# Lipids detected in wild-type mouse heart by reversed-phase LC-MS (positive ion mode)

Hearts were collected from wild-type mice fed standard chow for eight weeks, as controls in a study of Barth syndrome. Lipids were extracted from freeze-dried tissue and analysed by reversed-phase LC-MS in positive ion mode. This mode captures neutral lipids such as triglycerides and cholesteryl esters, as well as cardiolipin and its lyso forms.

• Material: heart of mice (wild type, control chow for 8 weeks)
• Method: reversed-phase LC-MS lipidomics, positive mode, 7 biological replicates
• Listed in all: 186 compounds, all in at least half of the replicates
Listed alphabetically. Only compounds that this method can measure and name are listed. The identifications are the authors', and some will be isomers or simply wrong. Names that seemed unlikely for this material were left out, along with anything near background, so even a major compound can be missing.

• CE 16:0
• CE 16:1
• CE 18:0
• CE 18:1
• CE 18:2
• CE 18:3
• CE 20:3
• CE 20:4
• CE 20:5
• CE 22:5
• CE 22:6
• Cer 18:1;O2/24:0
• Cer 34:0;O2
• Cer 34:1;O2
• Cer 36:0;O2
• Cer 36:1;O2
• Cer 38:1;O2
• Cer 40:1;O2
• Cer 40:2;O2
• Cer 42:2;O2
• CL 68:4
• CL 68:5
• CL 68:6
• CL 70:4
• CL 70:5
• CL 70:6
• CL 70:7
• CL 70:8
• CL 72:10
• CL 72:5
• CL 72:6
• CL 72:7
• CL 72:8
• CL 72:9
• CL 74:10
• CL 74:7
• CL 74:8
• CL 74:9
• CL 76:10
• CL 76:11
• CL 76:9
• DG 32:0
• DG 32:1
• DG 32:2
• DG 34:0
• DG 34:1
• DG 34:2
• DG 34:3
• DG 36:0
• DG 36:1
• DG 36:2
• DG 36:3
• DG 36:4
• DG 38:1
• DG 38:2
• DG 38:3
• DG 38:4
• DG 38:5
• DG 38:6
• DG 40:6
• DLCL 36:2
• DLCL 36:3
• DLCL 36:4
• HexCer 34:1;O2
• HexCer 40:1;O2
• HexCer 42:1;O2
• HexCer 42:2;O2
• LPC 16:0
• LPC 16:1
• LPC 16:3
• LPC 17:0
• LPC 18:0
• LPC 18:1
• LPC 18:2
• LPC 20:3
• LPC 20:4
• LPC 20:5
• LPC 22:4
• LPC 22:5
• LPC 22:6
• LPC O-16:0
• LPC O-18:0
• LPC O-18:1
• LPC P-16:0
• LPC P-18:0
• LPC P-18:1
• MLCL 54:2
• MLCL 54:3
• MLCL 54:4
• MLCL 54:5
• MLCL 54:6
• MLCL 56:4
• MLCL 56:5
• MLCL 56:6
• MLCL 56:7
• MLCL 56:8
• MLCL 58:10
• MLCL 58:7
• MLCL 58:8
• MLCL 58:9
• PC O-32:0
• PC O-32:1
• PC O-34:0
• PC O-34:1
• PC O-34:2
• PC O-34:4
• PC O-36:1
• PC O-36:2
• PC O-36:4
• PC O-36:5
• PC O-36:6
• PC O-38:4
• PC O-38:5
• PC O-38:6
• PC O-40:6
• PC P-32:0
• PC P-34:0
• PC P-34:1
• PC P-34:4
• PC P-36:0
• PC P-36:1
• PC P-36:2
• PC P-36:4
• PC P-38:1
• PC P-38:2
• PC P-38:4
• PC P-38:6
• PC P-38:7
• PC P-40:4
• PC P-40:5
• PC P-40:6
• PC P-40:7
• TG 44:1
• TG 44:2
• TG 46:0
• TG 46:1
• TG 46:2
• TG 46:3
• TG 48:0
• TG 48:1
• TG 48:2
• TG 48:3
• TG 48:4
• TG 50:0
• TG 50:1
• TG 50:2
• TG 50:3
• TG 50:4
• TG 50:5
• TG 50:6
• TG 52:0
• TG 52:1
• TG 52:2
• TG 52:3
• TG 52:4
• TG 52:5
• TG 52:6
• TG 52:7
• TG 52:8
• TG 54:0
• TG 54:1
• TG 54:2
• TG 54:3
• TG 54:4
• TG 54:5
• TG 54:6
• TG 54:7
• TG 54:8
• TG 54:9
• TG 56:10
• TG 56:2
• TG 56:3
• TG 56:4
• TG 56:5
• TG 56:6
• TG 56:7
• TG 56:8
• TG 56:9
• TG 58:10
• TG 58:8
• TG 58:9
• TG 62:10
• TG 62:6
• TG 62:7
• TG 62:8
• TG 62:9

The list includes cardiolipins and their breakdown products, monolysocardiolipins and dilysocardiolipins. Cardiolipin is a phospholipid found almost only in the inner mitochondrial membrane, which is abundant in heart muscle. Triglycerides, diglycerides, cholesteryl esters, ceramides, hexosylceramides, lysophosphatidylcholines and ether-linked phosphatidylcholines are also present.